== TG 18:1_18:1_18:1 ==

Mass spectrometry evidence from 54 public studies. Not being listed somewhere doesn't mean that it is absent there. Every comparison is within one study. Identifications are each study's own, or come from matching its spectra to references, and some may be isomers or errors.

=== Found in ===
blood plasma (Homo sapiens) [5 studies]
liver (Mus musculus) [5 studies]
blood serum (Homo sapiens) [3 studies]
blood plasma (Mus musculus) [3 studies]
heart (Mus musculus) [3 studies]
root (Arabidopsis thaliana) [2 studies]
skin (Mus musculus) [2 studies]
embryo (Anopheles gambiae) [1 study]
coelomic fluid (Azumapecten farreri) [1 study]
BmN cells (Bombyx mori) [1 study]
liver (Canis lupus familiaris) [1 study]
lung (Canis lupus familiaris) [1 study]
lung (Canis lupus familiaris with Toxocara canis) [1 study]
whole adult (Drosophila melanogaster) [1 study]
cultured cells (Emiliania huxleyi) [1 study]
cultured cells (Emiliania huxleyi with Emiliania huxleyi virus) [1 study]
peripheral blood mononuclear cells (Homo sapiens) [1 study]
HCT116 cells (Homo sapiens) [1 study]
blood (Homo sapiens) [1 study]
NCI-H460 cells (Homo sapiens) [1 study]
HEC-1-B cells (Homo sapiens) [1 study]
left atrial appendage (Homo sapiens) [1 study]
breast milk (Homo sapiens) [1 study]
HepG2 cells (Homo sapiens) [1 study]
OVCAR-8 cells (Homo sapiens) [1 study]
786-O cells (Homo sapiens) [1 study]
cerebral cortex (Homo sapiens) [1 study]
corpus callosum (Homo sapiens) [1 study]
PANC-1 cells (Homo sapiens) [1 study]
SW1990 cells (Homo sapiens) [1 study]
gastrocnemius muscle (Mus musculus) [1 study]
colon (Mus musculus) [1 study]
group 2 innate lymphoid cells (Mus musculus) [1 study]
BV-2 cells (Mus musculus) [1 study]
skin wound (Mus musculus) [1 study]
spleen B cells (Mus musculus) [1 study]
milk (Mus musculus) [1 study]
renal proximal tubule cells (Mus musculus) [1 study]
retina (Mus musculus) [1 study]
colon contents (Mus musculus) [1 study]
colon contents (Mus musculus with Trichinella spiralis) [1 study]
hippocampus (Mus musculus) [1 study]
alveolar macrophages (Mus musculus) [1 study]
skeletal muscle satellite cells (Ovis aries) [1 study]
backfat (Sus scrofa) [1 study]
liver (Sus scrofa) [1 study]
larva (Tenebrio molitor) [1 study]

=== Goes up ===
methionine-choline deficient diet vs control diet [liver of mice]: 3x (n=6)
ire1a ire1b double mutant vs wild type, both on tunicamycin [shoots of 14-day-old Arabidopsis thaliana seedlings grown in vitro]: 2.1x (n=6)

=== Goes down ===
MMD knockout vs non-targeting control [human OVCAR-8 ovarian carcinoma cells]: 1.6x (n=3)
tunicamycin (100 ng/ml) vs DMSO, wild type [roots of 14-day-old Arabidopsis thaliana seedlings grown in vitro]: 5.6x (n=6)
tunicamycin (100 ng/ml) vs DMSO, ire1a ire1b double mutant [roots of 14-day-old Arabidopsis thaliana seedlings grown in vitro]: 1.8x (n=6)
tunicamycin (100 ng/ml) vs DMSO, IRE1A-complemented double mutant [roots of 14-day-old Arabidopsis thaliana seedlings grown in vitro]: 5.1x (n=6)
tunicamycin (100 ng/ml) vs DMSO, IRE1B-complemented double mutant [roots of 14-day-old Arabidopsis thaliana seedlings grown in vitro]: 3.8x (n=6)
tunicamycin (100 ng/ml) vs DMSO, ire1a ire1b double mutant [shoots of 14-day-old Arabidopsis thaliana seedlings grown in vitro]: 1.7x (n=6)
IRE1A-complemented vs ire1a ire1b double mutant, both on tunicamycin [shoots of 14-day-old Arabidopsis thaliana seedlings grown in vitro]: 2.2x (n=6)
IRE1B-complemented vs ire1a ire1b double mutant, both on tunicamycin [shoots of 14-day-old Arabidopsis thaliana seedlings grown in vitro]: 1.7x (n=6)
JTC801 (3.5 µM, 12 h) vs untreated [human SW1990 pancreatic cancer cells]: 1.7x (n=6)